**Deoxycholic acid sulfate**

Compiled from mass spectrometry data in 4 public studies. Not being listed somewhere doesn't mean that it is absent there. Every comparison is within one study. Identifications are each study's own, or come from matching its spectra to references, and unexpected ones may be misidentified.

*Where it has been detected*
- blood plasma (Homo sapiens)  2 studies
- feces (Felis catus)  1 study
- cecal content (Rattus norvegicus)  1 study